Title: Metabolites in the hepatopancreas of freshwater-reared giant freshwater prawns (Macrobrachium rosenbergii), HILIC positive mode

The hepatopancreas is the crustacean digestive gland, combining roles played by the liver and pancreas in vertebrates: it secretes digestive enzymes, absorbs nutrients and stores lipids. The tissue came from control prawns kept in fresh water without added sodium bicarbonate, in a study of how alkaline (NaHCO3) water affects prawn metabolism. Polar extracts were profiled by hydrophilic-interaction liquid chromatography with high-resolution mass spectrometry in positive ion mode.

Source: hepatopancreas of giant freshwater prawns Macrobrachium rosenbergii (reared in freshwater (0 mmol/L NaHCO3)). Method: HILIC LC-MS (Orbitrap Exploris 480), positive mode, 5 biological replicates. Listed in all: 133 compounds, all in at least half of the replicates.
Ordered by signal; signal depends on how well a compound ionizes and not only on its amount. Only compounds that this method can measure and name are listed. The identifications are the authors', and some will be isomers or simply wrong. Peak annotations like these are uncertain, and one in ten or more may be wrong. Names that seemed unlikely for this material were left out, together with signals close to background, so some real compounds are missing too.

- LPC 18:1
- LPC 18:2
- LPC 16:0
- Arginine
- LPC 20:5
- Tyrosine
- Tryptophan
- LPC 22:6
- Proline
- PC 16:0_18:1
- Valine
- Methionine
- LPC 16:1
- LPE 20:5
- LPE 22:6
- Lysine
- LPE 18:1
- LPC 18:3
- LPC 20:4
- PC 16:0_18:2
- gamma-Glu-Leu
- LPC 14:0
- PC 34:2
- Choline
- LPE 18:2
- CAR 3:0
- Pro-Ile
- CAR 2:0
- Lys-Leu
- PC 34:1
- Ala-Leu
- CAR 20:5
- LPE 16:0
- LPC 22:5
- PC 36:2
- Trigonelline
- Arg-Ile
- Guanosine
- Pro-Phe
- Phosphocholine
- LPC 20:3
- Pro-Val
- Glycine
- Arg-Gly
- PC 18:0_18:2
- Val-Ile
- Lys-Val
- Cystine
- PC 18:1_18:2
- CAR 22:6
- Ala-Ile
- Glucose
- PC 36:4
- PC 18:2_18:2
- Val-Arg
- Val-Glu
- Ser-Leu
- Lys-Gly
- Ala-Lys
- PC 36:5
- PC 34:3
- Asparagine
- PC 38:5
- gamma-Glu-Met
- LPE 16:1
- Cytidine
- PC P-16:0/20:4
- Arsenobetaine
- Carnitine
- PC 16:0_16:0
- LPE 22:5
- PE O-38:6
- CAR 4:0
- Trimethylamine N-oxide
- Cytosine
- PC P-16:0/20:5
- Astaxanthin
- PC 38:6
- Lys-Glu
- gamma-Glu-Gly
- Riboflavin
- N6,N6,N6-Trimethyllysine
- MG 14:0
- Methylhistidine
- MG 16:0
- MG 18:2
- CAR 14:1
- Val-Phe
- Adenosine
- Pipecolic acid
- PC 16:1_22:6
- Val-Ala
- Val-Pro
- CAR 20:4
- PC O-16:0_20:4
- CAR 14:0
- Val-Val
- PC P-16:0/22:6
- Val-Asp
- Phosphoserine
- Val-Met
- Phe-Ala
- PC 40:6
- PE 16:0_18:1
- Val-Leu
- MG 20:5
- CAR 6:0
- CAR 5:0
- MG 16:1
- CAR 12:0
- Val-Asn
- Cholesterol
- PC 18:1_22:6
- S-Adenosylhomocysteine
- UDP
- Phe-Asn
- Phe-Arg
- Phe-Leu
- Val-Tyr
- CAR 10:0
- Phe-Phe
- Cer 18:1;O2/16:0
- Met-Ala
- Ala-Tyr
- Phe-Met
- MG 18:0
- Phe-Gln
- Met-Gly
- Phe-Glu
- Glucose 6-phosphate
- Met-Lys
- Tyr-Gly
- Phe-Asp

Lysophosphatidylcholines lead the list, with LPC 18:1, 18:2 and 16:0 at the top, and free amino acids such as arginine, tyrosine, tryptophan and proline follow. Many short peptides, acylcarnitines and crustacean-typical compounds such as trimethylamine N-oxide, arsenobetaine and the carotenoid astaxanthin are also detected. Positive-mode signal depends strongly on how readily each compound ionizes, so choline-containing lipids may look more prominent than their actual amounts.